Lipid extract of greater omentum versus upper-layer back fat in adult female Bamaxiang pigs

This compares visceral fat from the greater omentum with subcutaneous fat from the outer (upper) layer of back fat in adult female Bamaxiang pigs, a Chinese miniature breed. Lipid extracts were profiled by untargeted reversed-phase liquid chromatography–mass spectrometry in negative ion mode, with back fat as the reference.

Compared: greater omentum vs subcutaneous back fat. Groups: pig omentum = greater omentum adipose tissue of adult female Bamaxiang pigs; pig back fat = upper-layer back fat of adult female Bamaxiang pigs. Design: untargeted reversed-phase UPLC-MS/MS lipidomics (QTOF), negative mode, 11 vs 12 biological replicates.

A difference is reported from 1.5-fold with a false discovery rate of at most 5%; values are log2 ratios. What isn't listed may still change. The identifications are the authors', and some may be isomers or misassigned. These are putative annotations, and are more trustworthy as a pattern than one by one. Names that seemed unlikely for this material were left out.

Of 20 compounds compared, none was higher and 1 lower in “pig omentum” than in “pig back fat”.

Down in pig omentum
Linoleic acid — -1.5, 10/11 agree

Free linoleic acid, an essential omega-6 fatty acid that pigs obtain only from the diet, is lower in omental fat than in the outer back-fat layer. This value is for the non-esterified acid, not for linoleate bound in triglycerides, and free fatty acid levels can be affected by lipolysis during tissue handling. The decrease is not equally strong in every omental sample.